Title: Metabolite changes in mung bean sour liquid between 1 h and 6 h of fermentation, negative-mode LC-MS

Mung bean sour liquid is a traditional fermented food made from mung beans (Vigna radiata) and fermented by a mixed microbial community dominated by lactic acid bacteria. Liquid from independent workshop batches at ambient temperature (5-10 °C) was compared at 6 h against 1 h of fermentation by reversed-phase LC-MS in negative ion mode.

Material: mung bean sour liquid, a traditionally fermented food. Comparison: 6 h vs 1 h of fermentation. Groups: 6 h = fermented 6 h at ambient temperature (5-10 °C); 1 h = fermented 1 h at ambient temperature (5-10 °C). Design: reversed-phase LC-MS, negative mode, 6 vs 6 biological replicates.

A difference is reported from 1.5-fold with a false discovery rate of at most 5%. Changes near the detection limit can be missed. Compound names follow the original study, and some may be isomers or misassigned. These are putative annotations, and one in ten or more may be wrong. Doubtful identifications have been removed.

Of 62 compounds tested, 8 were higher and 6 lower in “6 h” than in “1 h”.

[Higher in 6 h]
Gln-Ile: 3.6×, 6/6 agree; Glu-Ala: 3.1×, 6/6 agree; 9-HODE: 3×, 6/6 agree; LPE 18:0: 1.7×, 6/6 agree; PE 18:2_18:2: 1.6×, 6/6 agree; Methionine sulfoxide: 1.6×, 5/6 agree; Ser-Leu: 1.5×, 6/6 agree; PE 18:2_18:3: 1.5×, 6/6 agree.

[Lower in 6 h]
Xanthine: 49×, 6/6 agree; UDP-N-acetylglucosamine: 2×, 6/6 agree; Glucose 1-phosphate: 1.7×, 6/6 agree; UDP-galactose: 1.6×, 6/6 agree; Gluconic acid: 1.5×, 6/6 agree; Ile-Pro: 1.5×, 6/6 agree.

Xanthine falls sharply within the first hours, which points to rapid uptake or breakdown of this purine by the microbes. Dipeptides such as Gln-Ile and Glu-Ala and the linoleic acid oxidation product 9-HODE rise about threefold, while sugar donors such as UDP-N-acetylglucosamine and UDP-galactose decline.